Title: Targeted polar metabolite panel in mouse renal medulla (wild-type C57BL/6 males)

Renal medulla, the inner kidney region where urine is concentrated, was dissected from adult male wild-type littermate controls of a tamoxifen-inducible Cox-2 knockout line. The work tested whether cyclooxygenase-2 loss raises renal production of methylarginines (ADMA, SDMA, N-monomethylarginine); ADMA and N-monomethylarginine are endogenous inhibitors of nitric oxide synthase. A fixed set of amino acids, methylarginines, nucleotides, organic acids and osmolytes was quantified by multiple reaction monitoring against an internal standard.

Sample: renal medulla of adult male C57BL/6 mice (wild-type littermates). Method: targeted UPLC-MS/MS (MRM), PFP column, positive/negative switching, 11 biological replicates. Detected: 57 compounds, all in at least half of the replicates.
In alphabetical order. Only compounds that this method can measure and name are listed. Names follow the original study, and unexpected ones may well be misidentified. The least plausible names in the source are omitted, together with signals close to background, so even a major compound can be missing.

  2-Aminoadipic acid
  Adenine
  Adenosine
  ADMA
  Alanine
  AMP
  Anserine
  Arginine
  Asparagine
  Aspartic acid
  Betaine
  CDP-choline
  Choline
  Citric acid
  Citrulline
  CMP
  Creatinine
  Cystathionine
  Cystine
  Cytidine
  FAD
  Glutamic acid
  Glutamine
  Glutathione disulfide
  Glycine
  GMP
  Guanosine
  Histidine
  Hydroxylysine
  Hydroxyproline
  Isocitric acid
  Isoleucine
  Leucine
  Lysine
  Malic acid
  Methionine
  Methionine sulfoxide
  Methylhistidine
  N-Monomethylarginine
  NAD+
  Ornithine
  Oxaloacetic acid
  Phenylalanine
  Proline
  S-Adenosylhomocysteine
  S-Adenosylmethionine
  Sarcosine
  SDMA
  Serine
  Succinic acid
  Taurine
  Threonine
  Tryptophan
  Tyrosine
  UMP
  Uridine
  Valine

The panel is targeted, so its composition reflects assay design. Betaine, an organic osmolyte that accumulates in the hypertonic medulla, is part of it alongside the arginine–nitric oxide pathway metabolites.